== Dihydrothymine ==

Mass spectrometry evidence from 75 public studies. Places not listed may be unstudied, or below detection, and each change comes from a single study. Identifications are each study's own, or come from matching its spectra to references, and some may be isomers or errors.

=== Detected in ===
• blood plasma (Homo sapiens) | 15 studies
• feces (Homo sapiens) | 8 studies
• blood serum (Homo sapiens) | 7 studies
• feces (Mus musculus) | 6 studies
• urine (Homo sapiens) | 4 studies
• blood serum (Mus musculus) | 4 studies
• blood plasma (Mus musculus) | 3 studies
• liver (Mus musculus) | 2 studies
• rumen fluid (Ovis aries) | 2 studies
• rumen fluid (Bos grunniens) | 1 study
• rumen fluid (Bos taurus) | 1 study
• jejunal contents (Bos taurus) | 1 study
• feces (Bos taurus) | 1 study
• rumen fluid (Capra hircus) | 1 study
• rectal contents (Capra hircus) | 1 study
• feces (Felis catus) | 1 study
• cecal contents (Gallus gallus) | 1 study
• blood serum (Gallus gallus) | 1 study
• cecum (Gallus gallus) | 1 study
• HEK293 cells (Homo sapiens) | 1 study
• liver (Homo sapiens) | 1 study
• colostrum (Homo sapiens) | 1 study
• bronchial epithelial lining fluid (Homo sapiens) | 1 study
• sputum (Homo sapiens) | 1 study
• breast milk (Homo sapiens) | 1 study
• patient-derived xenograft tumor (Homo sapiens with Mus musculus) | 1 study
• colorectum (Homo sapiens) | 1 study
• pancreas (Homo sapiens) | 1 study
• heart (Mus musculus) | 1 study
• duodenal contents (Mus musculus) | 1 study
• jejunal contents (Mus musculus) | 1 study
• ileal contents (Mus musculus) | 1 study
• colon contents (Mus musculus) | 1 study
• gut contents (Mus musculus) | 1 study
• fetal serum (Mus musculus) | 1 study
• peritoneal macrophages (Mus musculus) | 1 study
• brain (Mus musculus) | 1 study
• colon (Rattus norvegicus) | 1 study
• feces (Rattus norvegicus) | 1 study
• urine (Rattus norvegicus) | 1 study
• cecal contents (Rattus norvegicus) | 1 study
• heart (Sus scrofa) | 1 study
• blood serum (Sus scrofa) | 1 study

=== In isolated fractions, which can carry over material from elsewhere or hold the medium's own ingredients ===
• biological soil crust, soil water (microbial community) | 1 study

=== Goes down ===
• acute GvHD onset vs no GvHD, both after allogeneic stem cell transplant, in EDTA blood plasma of adults: 5.8x (n=12)
• transplant recipients at acute GvHD onset vs healthy sibling donors, in EDTA blood plasma of adults: 6.3x (n=12)
• 30% alcohol (8 weeks) vs no alcohol, in duodenal contents of male C57BL/6 mice: 2.4x (n=6)
• high-fat diet vs control diet, in feces of mice: 4.1x (n=3)